## Oat groat primary metabolites at 200 versus 0 kg N/ha, Lydbury North 2014

Four winter oat cultivars were grown on sandy loam at Lydbury North, Shropshire, in 2014. This soil already held a substantial reserve of residual nitrogen. Plots received either no fertiliser or 200 kg N/ha of ammonium nitrate in split spring doses. Groats from the four cultivars were pooled for each rate and profiled by GC-MS.

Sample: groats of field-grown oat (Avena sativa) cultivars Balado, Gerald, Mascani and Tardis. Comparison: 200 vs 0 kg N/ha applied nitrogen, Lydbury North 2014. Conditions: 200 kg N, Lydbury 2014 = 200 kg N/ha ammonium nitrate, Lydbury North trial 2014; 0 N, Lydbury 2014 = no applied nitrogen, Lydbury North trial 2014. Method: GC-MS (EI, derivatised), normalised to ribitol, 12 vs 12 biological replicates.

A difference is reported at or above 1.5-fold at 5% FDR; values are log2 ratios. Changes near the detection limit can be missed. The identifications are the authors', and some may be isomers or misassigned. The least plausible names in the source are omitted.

Of 43 compounds tested, 4 were higher and none lower in “200 kg N, Lydbury 2014” than in “0 N, Lydbury 2014”.

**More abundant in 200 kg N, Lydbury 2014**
- Tryptophan [+3.7, 12/12 agree]
- Asparagine [+1.0, 12/12 agree]
- Proline [+1.0, 12/12 agree]
- Allantoin [+0.9, 12/12 agree]

Tryptophan shows by far the largest rise. Smaller increases in asparagine, proline and allantoin follow, all of them nitrogen-storage or nitrogen-rich compounds. Even with the high residual soil nitrogen at this site, added fertiliser still shifted the free amino acid pool of the grain.